## Pro-Trp

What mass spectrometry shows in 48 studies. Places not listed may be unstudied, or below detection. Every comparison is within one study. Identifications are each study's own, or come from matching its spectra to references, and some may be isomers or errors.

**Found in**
• feces (Mus musculus) | 7 studies
• feces (Homo sapiens) | 3 studies
• liver (Mus musculus) | 3 studies
• colon contents (Mus musculus) | 3 studies
• salivary gland (Aedes aegypti) | 1 study
• whole body (Anopheles coluzzii with Plasmodium falciparum) | 1 study
• hindgut (Apis mellifera) | 1 study
• abdomen (Apis mellifera) | 1 study
• antler tip mesenchyme (Cervus nippon) | 1 study
• sperm (Crassostrea gigas) | 1 study
• oocytes (Crassostrea gigas) | 1 study
• cultured cells (Escherichia coli) | 1 study
• cecal contents (Gallus gallus) | 1 study
• jejunal contents (Gallus gallus) | 1 study
• leaf (Ginkgo biloba) | 1 study
• cultured cells (Hannaella zeae) | 1 study
• HEK293 cells (Homo sapiens) | 1 study
• diabetic foot ulcer (Homo sapiens with Staphylococcus aureus) | 1 study
• cultured cells (Klebsiella pneumoniae) | 1 study
• intestinal contents (Micropterus salmoides) | 1 study
• cecal contents (Mus musculus) | 1 study
• intestine (Mus musculus) | 1 study
• NIH-3T3 cells (Mus musculus) | 1 study
• cultured cells (Pasteurella multocida) | 1 study
• cultured cells (Proteus mirabilis) | 1 study
• feces (Rattus norvegicus) | 1 study
• colon (Rattus norvegicus) | 1 study
• midgut (Sesamia inferens) | 1 study

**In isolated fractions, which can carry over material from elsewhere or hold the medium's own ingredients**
• cultured cells, culture medium (Saccharomyces cerevisiae) | 2 studies
• cultured cells, culture medium (Akkermansia muciniphila) | 1 study
• cultured cells, culture medium (Enterococcus faecium) | 1 study
• cultured cells, culture medium (Lacticaseibacillus rhamnosus) | 1 study
• cultured cells, culture medium (Limosilactobacillus fermentum) | 1 study
• cultured cells, culture medium (Saccharomyces cerevisiae with Weissella confusa) | 1 study
• cultured cells, culture medium (Sphingomonas montis) | 1 study
• cultured cells, culture medium (Streptomyces sp. HU2014) | 1 study
• cultured cells, culture medium (Weissella confusa) | 1 study

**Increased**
• uric acid (6400 µmol/L, 48 h) vs MRS medium alone — conditioned MRS medium of Lacticaseibacillus rhamnosus M2b cultures — 2.2-fold (n=6)
• DSS-induced colitis vs healthy — feces of mice — 7.3-fold (n=9)